## Protoporphyrin IX

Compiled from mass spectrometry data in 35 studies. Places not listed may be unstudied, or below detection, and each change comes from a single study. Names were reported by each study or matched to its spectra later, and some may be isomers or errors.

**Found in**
- feces (Homo sapiens)	12 studies
- feces (Mus musculus)	9 studies
- cecal contents (Mus musculus)	2 studies
- liver (Mus musculus)	2 studies
- cultured cells (Chlamydomonas reinhardtii)	1 study
- feces (Felis catus)	1 study
- sperm (Mus musculus)	1 study
- oral squamous cell carcinoma (Mus musculus)	1 study
- 4T1 tumor (Mus musculus)	1 study
- colon (Mus musculus)	1 study
- colon contents (Mus musculus)	1 study
- cultured cells (Prochlorococcus marinus)	1 study
- cultured cells (Pseudomonas umsongensis)	1 study
- cecal content (Rattus norvegicus)	1 study
- cultured cells (Synechococcus sp.)	1 study

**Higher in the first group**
- pvdA deletion vs wild type, both grown with 2.0 mg/L cadmium [cells of Pseudomonas umsongensis strain CR14]: 11-fold (n=6)
- antibiotic treatment vs untreated [feces of female C57BL/6J mice]: 2.9-fold (n=8)

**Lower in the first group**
- antibiotic treatment vs none, both PRV-infected (2 dpi) [feces of mice]: 3.6-fold (n=4)